# NAD+-related metabolites in human primary skin fibroblasts

Normal human primary skin fibroblasts were studied, some transfected with siRNA against WRN, the DNA helicase mutated in the premature-aging disorder Werner syndrome. The cells were treated for 24 h with vehicle or 1 mM nicotinamide riboside (NR), a vitamin B3 form that cells convert to NMN and then NAD+. Cell pellets were extracted in hot ethanol buffer and a targeted LC-MS/MS panel of nucleotides, nucleosides and NAD+ metabolites was quantified against isotope-labelled standards and normalized to protein. This page pools all four conditions.

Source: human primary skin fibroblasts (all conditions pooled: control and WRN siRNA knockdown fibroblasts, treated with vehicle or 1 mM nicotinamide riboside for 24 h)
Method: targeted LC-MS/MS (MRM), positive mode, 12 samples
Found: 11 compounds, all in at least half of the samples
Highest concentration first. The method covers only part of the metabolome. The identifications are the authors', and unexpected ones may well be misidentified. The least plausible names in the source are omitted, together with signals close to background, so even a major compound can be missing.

ADP
NAD+
1-Methylnicotinamide
AMP
NADP+ or ADP-ribose
Inosine
Nicotinic acid
IMP
Cytidine
NMN
Nicotinic acid adenine dinucleotide

ADP, NAD+ and 1-methylnicotinamide, the methylated product of nicotinamide breakdown, carry most of the measured signal, with AMP well behind. NADP+ and ADP-ribose were not distinguished. Because NR-treated cells are pooled with untreated ones, NR-dependent intermediates such as nicotinic acid adenine dinucleotide, which sits at the bottom of the list, largely reflect the supplemented samples.